Lipids of human ED adult T-cell leukemia cells (negative-ion lipidomics)

ED is a cell line derived from a patient with adult T-cell leukemia, a malignancy of T cells infected with human T-cell leukemia virus type 1 (HTLV-1). Washed whole cells were extracted with methyl tert-butyl ether/methanol and profiled by reverse-phase LC-MS in negative-ion mode, which favours anionic phospholipids and ceramides.

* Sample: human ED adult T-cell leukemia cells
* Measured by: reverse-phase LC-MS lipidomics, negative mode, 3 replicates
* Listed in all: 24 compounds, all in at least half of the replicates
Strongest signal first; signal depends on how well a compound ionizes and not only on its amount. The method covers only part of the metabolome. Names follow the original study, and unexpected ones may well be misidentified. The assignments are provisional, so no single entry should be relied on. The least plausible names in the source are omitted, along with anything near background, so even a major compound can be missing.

rank,name
1,CL 16:0_18:0_18:1_18:2
2,PE 18:0_18:1
3,PE 18:0_18:2
4,Cer 18:1;O2/24:0
5,PI 18:1_20:4
6,PE 18:1_22:6
7,PE 16:0_18:1
8,CL 16:0_16:0_18:1_18:2
9,Cer 18:1;O2/22:0
10,Cer 18:0;O2/16:0
11,Cer 18:0;O2/22:0
12,FA 22:4
13,LPE 18:1
14,UDP-N-acetylglucosamine
15,LPE P-16:0
16,PS 18:1_18:1
17,Cer 18:1;O2/20:0
18,Cer 18:1;O2/14:0
19,CL 18:0_18:1_18:2_20:4
20,CL 16:0_16:0_18:2_18:2
21,LPC 20:4
22,PC O-18:0/22:6
23,PE P-18:0/22:6
24,LPC 22:5

Cardiolipin CL 16:0_18:0_18:1_18:2, a mitochondrial inner-membrane lipid, gives the strongest signal. It is followed closely by the major phosphatidylethanolamines. Very long-chain ceramides (C24:0 and C22:0) also rank high.